# Thr-Ala

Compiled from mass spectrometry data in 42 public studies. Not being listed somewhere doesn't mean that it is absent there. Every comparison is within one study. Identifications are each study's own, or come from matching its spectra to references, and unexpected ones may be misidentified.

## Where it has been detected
• feces (Mus musculus) | 9 studies
• feces (Homo sapiens) | 6 studies
• liver (Eleutheronema tetradactylum) | 2 studies
• intestinal contents (Larimichthys crocea) | 2 studies
• colon contents (Mus musculus) | 2 studies
• intestinal contents (Acrossocheilus fasciatus) | 1 study
• cultured cells (Alexandrium pacificum) | 1 study
• polyp (Aurelia coerulea) | 1 study
• polyp (Aurelia coerulea with Bacillus paramycoides) | 1 study
• whole larva (Bombyx mori) | 1 study
• intestine (Ctenopharyngodon idella) | 1 study
• hindgut (Cyprinus carpio) | 1 study
• hindgut (Cyprinus carpio with Aeromonas hydrophila) | 1 study
• intestinal contents (Cyprinus carpio) | 1 study
• intestine (Eleutheronema tetradactylum) | 1 study
• vagina (Homo sapiens) | 1 study
• saliva (Homo sapiens) | 1 study
• left atrial appendage (Homo sapiens) | 1 study
• blood plasma (Homo sapiens) | 1 study
• feces (Mus musculus with Rhizopus microsporus) | 1 study
• cecal contents (Mus musculus) | 1 study
• intestinal contents (Mus musculus) | 1 study
• intestinal contents (Mus musculus with Escherichia coli) | 1 study
• longissimus dorsi muscle (Ovis aries) | 1 study
• cultured cells (Proteus mirabilis) | 1 study
• cecal contents (Rattus norvegicus) | 1 study
• intestinal contents (Siniperca chuatsi) | 1 study

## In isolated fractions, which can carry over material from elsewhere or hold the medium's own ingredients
• cell suspension culture, soluble fraction (Arabidopsis thaliana) | 1 study
• cultured cells, outer membrane vesicles (Lactococcus lactis) | 1 study
• cultured cells, culture medium (Pseudarthrobacter oxydans) | 1 study
• cultured cells, culture medium (Rhizopus microsporus) | 1 study
• cultured cells, culture medium (Saccharomyces cerevisiae) | 1 study
• cultured cells, culture medium (Streptomyces sp. HU2014) | 1 study

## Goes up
• feces of mice; high-fat diet vs control diet: 3.9× (n=3)